Title: Plasma metabolite changes in mice with adenine-induced chronic kidney disease, negative-mode LC-MS

Adult female C57BL/6 mice were fed a diet containing 0.2% adenine for six weeks and compared with mice on a normal diet. Excess dietary adenine is converted to poorly soluble 2,8-dihydroxyadenine, which forms crystals in the renal tubules and causes tubulointerstitial injury and fibrosis, a widely used model of progressive kidney failure. Plasma metabolites were profiled by untargeted reverse-phase LC-MS in negative ion mode.

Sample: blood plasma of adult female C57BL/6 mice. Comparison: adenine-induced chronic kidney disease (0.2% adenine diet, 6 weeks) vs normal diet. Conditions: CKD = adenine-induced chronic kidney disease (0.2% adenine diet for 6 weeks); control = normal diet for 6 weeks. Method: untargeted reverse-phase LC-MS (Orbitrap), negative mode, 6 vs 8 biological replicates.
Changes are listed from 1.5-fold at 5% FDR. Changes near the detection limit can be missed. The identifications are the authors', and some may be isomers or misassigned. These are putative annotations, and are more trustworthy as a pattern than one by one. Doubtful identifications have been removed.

Of 33 compounds tested, 12 were higher and 2 lower in “CKD” than in “control”.

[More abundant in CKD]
Ascorbic acid: 4.9-fold; Citrulline: 2.8-fold; Malic acid: 2.7-fold; Ornithine: 2.6-fold; Phenylacetic acid: 2.5-fold; Allantoin: 2.5-fold; 4-Hydroxyphenylacetic acid: 2.3-fold; Taurine: 2.3-fold.
Fumaric acid: 2.1-fold; Phenylalanine: 2.1-fold; Phosphate: 1.6-fold; Glyceric acid: 1.6-fold.

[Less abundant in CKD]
Tryptophan: 4.5-fold; 2-Oxoadipic acid: 3.8-fold.

Several compounds normally cleared by the kidney are raised, including phosphate, allantoin and the phenylacetic acids, which are largely of gut microbial origin. Citrulline and ornithine, both intermediates of the urea cycle and of arginine metabolism, also rise, whereas tryptophan falls, a pattern often reported in kidney failure.